Title: Fecal bile acids and fatty acids in human infants at 6 months compared with under 16 weeks

Stool from the same vaginally born infants, all at increased risk of allergy and none developing it in the first year, was compared at 6 months of age and at the early visit before 16 weeks, when all were exclusively breastfed. By 6 months many infants had started complementary foods and some had received formula. A targeted LC-MS assay measured bile acids and long-chain fatty acids.

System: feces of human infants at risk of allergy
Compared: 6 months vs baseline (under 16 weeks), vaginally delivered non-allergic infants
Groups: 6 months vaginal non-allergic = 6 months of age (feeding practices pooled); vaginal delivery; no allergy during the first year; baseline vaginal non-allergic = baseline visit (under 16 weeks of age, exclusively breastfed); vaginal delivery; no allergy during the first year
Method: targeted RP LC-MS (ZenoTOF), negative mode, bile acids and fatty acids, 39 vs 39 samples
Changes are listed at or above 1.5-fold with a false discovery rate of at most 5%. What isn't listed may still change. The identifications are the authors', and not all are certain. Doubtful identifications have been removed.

Of 35 compounds compared, 8 were higher and 4 lower in “6 months vaginal non-allergic” than in “baseline vaginal non-allergic”.

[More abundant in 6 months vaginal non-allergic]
7-Ketodeoxycholic acid	3.8×, 32/39 agree
7-Ketolithocholic acid	3.5×, 35/39 agree
Isoursodeoxycholic acid	3.2×, 15/21 agree
7alpha-Hydroxy-3-oxo-5beta-cholan-24-oic acid	3.2×, 29/39 agree
Allocholic acid	3×, 37/39 agree
Chenodeoxycholic acid	2.3×, 34/39 agree
Cholic acid	2.1×, 35/39 agree
3-Oxocholic acid	2.1×, 29/38 agree

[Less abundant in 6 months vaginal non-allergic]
Taurolithocholic acid 3-sulfate	5×, 18/21 agree
Taurohyocholic acid	4.7×, 31/37 agree
Mead acid	2.2×, 28/37 agree
Arachidonic acid	1.8×, 31/39 agree

Unconjugated primary bile acids (cholic and chenodeoxycholic acid) and several oxidized keto bile acids rise, while taurine-conjugated forms such as taurohyocholic acid fall. This fits the removal of taurine from bile acids by an expanding gut microbiota. Arachidonic acid and Mead acid decline over the same period.